# Metabolites identified in feces of people with active ulcerative colitis (positive-ion LC-MS)

The samples come from patients with mild-to-moderate active ulcerative colitis who were taking mesalazine, an aminosalicylate that dampens inflammation in the colon. Some of them also received the probiotic Bacillus licheniformis. Fecal extracts in cold methanol were analysed by untargeted reversed-phase liquid chromatography–mass spectrometry in positive ion mode. The names from both treatment groups are listed together.

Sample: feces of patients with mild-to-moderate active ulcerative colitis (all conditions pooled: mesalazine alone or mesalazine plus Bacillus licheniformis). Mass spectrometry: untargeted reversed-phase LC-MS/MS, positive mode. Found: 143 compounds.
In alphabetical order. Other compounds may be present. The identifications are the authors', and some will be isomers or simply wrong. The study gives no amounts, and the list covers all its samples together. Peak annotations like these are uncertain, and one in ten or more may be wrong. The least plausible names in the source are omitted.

  1,5-Anhydroglucitol
  1-Methyladenosine
  1-Methylhistidine
  12-Ketochenodeoxycholic acid
  12-Ketolithocholic acid
  3,12-Dioxocholanic acid
  3,7-Dioxocholanic acid
  3-Hydroxyanthranilic acid
  4-Guanidinobutanoic acid
  4-Hydroxyproline
  5'-Methylthioadenosine
  5-Hydroxyindoleacetic acid
  5-Hydroxylysine
  Adenosine
  Ala-Met
  Ala-Trp
  Arg-Gln
  Arg-Glu
  Arg-Leu
  Arg-Met
  Arg-Phe
  Arginine
  Asn-Phe
  Asn-Pro
  Asn-Ser
  Asp-Arg
  Asp-Glu
  Asp-Phe
  Asp-Val
  Asparagine
  Biliverdin
  Biotin
  CAR 10:0
  CAR 12:0
  CAR 14:0
  CAR 16:0
  CAR 16:1
  CAR 18:0
  CAR 18:1
  CAR 18:2
  CAR 2:0
  CAR 4:0
  Carnitine
  Cholest-4-en-3-one
  Cholesterol
  Choline
  Coproporphyrin III
  Creatine
  Creatinine
  Cyclo(Leu-Pro)
  Cyclo(Phe-Pro)
  Cytosine
  delta-Tocopherol
  Deoxyadenosine
  gamma-Glu-Leu
  gamma-Glu-Phe
  gamma-Glu-Val
  Glutamine
  Gly-His
  Gly-Met
  Gly-Pro
  Glycerophosphocholine
  His-Arg
  His-Glu
  His-Leu
  His-Lys
  His-Phe
  His-Pro
  His-Tyr
  Histamine
  Histidine
  Ile-Gln
  Ile-Ile
  Ile-Pro
  Ile-Val
  Imidazolepropionic acid
  Indole-3-acetic acid
  Kynurenic acid
  Leu-Asn
  Leu-Phe
  Leu-Thr
  LPC 14:0
  LPC 16:0
  LPC 18:0
  LPC 18:1
  LPC 18:2
  Lumichrome
  Lys-Ala
  Lys-Leu
  Lys-Phe
  Lys-Pro
  Lys-Tyr
  Lys-Val
  Methionine
  Methionine sulfoxide
  MG 18:0
  MG 18:1
  Muramic acid
  Myristamide
  N-Acetylarginine
  N-Acetylcadaverine
  N-Acetylornithine
  N-Acetylputrescine
  N6,N6,N6-Trimethyllysine
  N6-Acetyllysine
  N8-Acetylspermidine
  Nicotinic acid
  Phe-Phe
  Phe-Pro
  Phenylalanine
  Pro-Arg
  Pro-Hyp
  Pro-Trp
  Proline
  Pyridoxamine
  Pyridoxine
  Pyropheophorbide a
  Riboflavin
  Ser-Gln
  Ser-His
  Ser-Leu
  Ser-Met
  Ser-Ser
  Ser-Tyr
  Spermidine
  Stearoyl ethanolamide
  Stercobilin
  Thiamine
  Thr-Gln
  Thr-Lys
  Thr-Pro
  Threonine
  Thymidine
  Thymine
  Trp-Ser
  Tryptophan
  Tyr-Gln
  Tyr-Met
  Tyr-Val
  Urocanic acid
  Val-Met
  Val-Pro
  Valine

Several compounds point to the colon's microbial and dietary environment. These include stercobilin, a bacterial breakdown product of bilirubin, along with cholest-4-en-3-one, keto bile acids, imidazolepropionic acid, muramic acid from bacterial cell walls, and the chlorophyll derivative pyropheophorbide a. The list also contains a series of acylcarnitines from short to long chains, lysophosphatidylcholines and many dipeptides.